## Polar metabolites of whole mock-injected zebrafish larvae at 3 days post-fertilisation (GC-MS)

Zebrafish embryos received a mock injection into the hindbrain ventricle at 2 days post-fertilisation. This is the control for a pneumococcal meningitis model. A day later, larvae were pooled and homogenised. The aqueous phase of a chloroform–methanol–water extraction was derivatised (methoximation and silylation) and analysed by GC-MS.

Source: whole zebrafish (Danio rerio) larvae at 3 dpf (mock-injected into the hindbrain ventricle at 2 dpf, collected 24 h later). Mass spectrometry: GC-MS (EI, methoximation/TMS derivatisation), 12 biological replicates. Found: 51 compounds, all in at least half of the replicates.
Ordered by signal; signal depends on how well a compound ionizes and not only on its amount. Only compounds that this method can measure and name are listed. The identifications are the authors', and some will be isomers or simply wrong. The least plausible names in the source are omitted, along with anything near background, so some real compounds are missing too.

* 3-Hydroxybutyric acid
* Phosphate
* Tyrosine
* Pyroglutamic acid
* Glycine
* Phenylalanine
* Alanine
* Glucose
* Valine
* MG 16:0
* Isoleucine
* Glutamic acid
* Serine
* Proline
* MG 18:0
* Citric acid
* Aspartic acid
* Tryptophan
* GABA
* Methionine
* Malic acid
* Palmitic acid
* Threonine
* Stearic acid
* Hypoxanthine
* Lysine
* Taurine
* Phosphoethanolamine
* Putrescine
* myo-Inositol
* Guanine
* Glycerol 3-phosphate
* Inosine
* Sedoheptulose 7-phosphate
* Glucose 6-phosphate
* Pantothenic acid
* Fructose 6-phosphate
* Nicotinic acid
* Oleic acid
* Fructose
* 2-Phosphoglyceric acid
* 3-Aminoisobutyric acid
* Ornithine
* Uridine
* AMP
* Pyrophosphate
* Cholesterol
* Ribose
* Asparagine
* beta-Alanine
* Uracil

Free amino acids are prominent, including tyrosine, glycine, phenylalanine, alanine, valine and isoleucine, alongside phosphate and 3-hydroxybutyrate. Pyroglutamic acid can partly form from glutamine and glutamate during derivatisation, so its level need not reflect the tissue. Only the aqueous phase was analysed, which explains why cholesterol and free fatty acids rank low.